Title: Gadolinium exposure and polar metabolites in Euglena gracilis cultures (negative-mode LC-MS)

Euglena gracilis, a freshwater flagellate alga, was grown for eight days in medium with 80 µmol/L gadolinium (Gd³⁺) or in normal medium. Equal fresh weights of cells were then harvested and profiled by untargeted reverse-phase LC-MS in negative ion mode. Gadolinium is a rare earth element and an emerging water contaminant. This dose is somewhat below the concentration that halves growth, and it damages chloroplasts.

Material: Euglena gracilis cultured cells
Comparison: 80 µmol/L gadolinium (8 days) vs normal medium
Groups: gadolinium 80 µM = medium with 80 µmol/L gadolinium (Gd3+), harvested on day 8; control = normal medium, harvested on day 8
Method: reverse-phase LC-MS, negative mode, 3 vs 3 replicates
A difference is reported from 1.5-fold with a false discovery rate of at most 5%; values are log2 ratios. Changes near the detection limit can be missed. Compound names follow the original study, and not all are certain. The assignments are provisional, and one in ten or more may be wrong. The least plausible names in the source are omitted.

Of 36 compounds compared, 6 were higher and 3 lower in “gadolinium 80 µM” than in “control”.

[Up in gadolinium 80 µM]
Succinic acid — +2.2
Hypoxanthine — +1.6
FMN — +1.3
N-Acetylglucosamine 6-phosphate — +1.3
Leucine — +1.1
Serine — +0.9

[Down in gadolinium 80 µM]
Aspartic acid — -2.8
Asparagine — -1.8
Citric acid — -0.9

Succinic acid rises while citric acid falls, so two tricarboxylic acid cycle intermediates move in opposite directions under gadolinium. Aspartic acid and asparagine, which are closely linked amino acids, both decrease. Samples were matched by fresh weight rather than cell number, so part of the differences may reflect the altered size and state of stressed cells.